## Lipids detected in liver of adult male C57BL/6J mice

Livers of 8-week-old male C57BL/6J mice were extracted with a methanol–chloroform–water mixture and analysed by reversed-phase liquid chromatography–tandem mass spectrometry in positive ion mode. The liver assembles and exports triacylglycerols, stores vitamin A as retinyl esters and oxidizes fatty acids, which produces acylcarnitines.

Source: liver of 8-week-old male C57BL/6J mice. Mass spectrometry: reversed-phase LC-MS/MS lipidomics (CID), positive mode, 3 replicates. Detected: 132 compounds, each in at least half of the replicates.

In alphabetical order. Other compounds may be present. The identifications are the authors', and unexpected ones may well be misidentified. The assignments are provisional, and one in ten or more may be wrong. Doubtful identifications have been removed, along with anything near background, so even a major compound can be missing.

* AMP
* CAR 20:0
* CAR 22:1
* CAR 4:0
* CAR 5:0
* CAR 6:0
* CAR 7:0
* CAR 8:0
* Cer 17:1;O2/22:0
* Cer 18:1;O2/23:0
* Cer 18:1;O2/24:1
* Cer 18:1;O2/24:2
* Cer 18:1;O2/25:0
* DG 16:0_18:1
* DG 16:0_18:2
* DG 16:0_22:6
* DG 18:1_18:2
* Glutathione
* Glutathione disulfide
* LPC 14:0
* LPC 15:0
* LPC 16:1
* LPC 17:0
* LPC 17:1
* LPC 18:2
* LPC 18:3
* LPC 19:0
* LPC 20:0
* LPC 20:2
* LPC 20:3
* LPC 20:4
* LPC 20:5
* LPC 22:5
* LPC 22:6
* LPE 18:1
* LPE 18:2
* LPE 20:5
* NAD+
* PC 15:0_22:6
* PC 16:1_16:1
* PC 16:1_18:3
* PC 17:0_18:1
* PC 17:0_18:2
* PC 17:0_20:4
* PC 17:0_22:6
* PC 18:0_18:2
* PC 18:0_20:3
* PC 18:0_22:5
* PC 18:1_19:0
* PC 18:2_19:0
* PC 18:2_20:5
* PC 18:2_22:1
* PC 18:3_18:3
* PC 18:3_20:5
* PC 18:3_22:6
* PC 19:0_20:4
* PC 19:0_22:6
* PC 20:0_20:3
* PC 20:0_20:4
* PC 20:0_22:6
* PC 20:1_22:6
* PC 20:4_22:6
* PC 35:6
* PE 16:0_18:2
* PE 16:0_20:5
* PE 16:1_22:6
* PE 18:0_18:2
* PE 18:0_19:1
* PE 18:0_20:2
* PE 18:0_20:3
* PE 18:0_20:5
* PE 18:0_22:5
* PE 18:1_20:5
* PE 18:2_22:6
* PE 19:0_20:4
* PE 20:0_20:4
* PS 16:0_20:4
* PS 16:0_20:5
* PS 16:0_22:6
* PS 18:0_22:6
* SM 18:1;O2/16:0
* SM 18:1;O2/24:0
* SM 18:1;O2/24:2
* SM 18:1;O2/25:0
* TG 15:0_18:1_18:2
* TG 16:0_16:1_18:1
* TG 16:0_16:1_18:2
* TG 16:0_16:2_18:2
* TG 16:0_17:1_18:1
* TG 16:0_18:1_18:3
* TG 16:0_18:1_19:0
* TG 16:0_18:1_19:1
* TG 16:0_18:1_20:2
* TG 16:0_18:1_22:1
* TG 16:0_18:2_18:2
* TG 16:0_18:2_22:6
* TG 16:0_18:3_22:6
* TG 16:0_22:6_22:6
* TG 16:0_22:6_24:1
* TG 16:1_16:2_18:2
* TG 16:2_18:2_18:2
* TG 16:2_18:2_18:3
* TG 16:2_18:2_22:6
* TG 17:0_18:1_18:2
* TG 18:0_18:1_18:2
* TG 18:0_18:1_22:6
* TG 18:1_18:1_18:1
* TG 18:1_18:1_19:0
* TG 18:1_18:1_20:1
* TG 18:1_18:1_22:1
* TG 18:1_18:1_22:6
* TG 18:1_18:2_18:2
* TG 18:1_18:2_19:0
* TG 18:1_18:2_20:0
* TG 18:1_18:2_20:2
* TG 18:1_18:2_22:1
* TG 18:1_18:2_22:6
* TG 18:1_18:2_24:1
* TG 18:1_20:0_22:6
* TG 18:1_20:1_22:6
* TG 18:1_22:6_24:1
* TG 18:2_18:2_18:3
* TG 18:2_18:2_18:4
* TG 18:2_18:2_22:6
* TG 18:2_18:2_24:1
* TG 18:2_18:3_18:4
* TG 18:2_18:3_22:6
* TG 18:2_20:1_22:6
* TG 18:2_20:5_22:6
* TG 18:2_22:6_22:6
* TG 18:3_18:3_22:6
* VAE 16:1

Triacylglycerols dominate the list, many of them carrying docosahexaenoic acid (22:6), and a retinyl ester (VAE 16:1) reflects the liver's vitamin A store. Short- and medium-chain acylcarnitines (4:0 to 8:0) and a broad set of lysophosphatidylcholines are also detected. A few polar metabolites such as glutathione, its disulfide, NAD+ and AMP were picked up even though the method targets lipids.